== TG 14:0_38:2 ==

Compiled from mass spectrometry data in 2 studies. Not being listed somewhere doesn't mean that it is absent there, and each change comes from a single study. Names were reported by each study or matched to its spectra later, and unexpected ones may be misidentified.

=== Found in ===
- breast cancer cell lines (Homo sapiens) — 1 study
- EO771 cells (Mus musculus) — 1 study

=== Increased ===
- palmitoleic acid (5 µM, 2 days) vs DMSO — mouse EO771 breast cancer cells — 1.5x (n=3)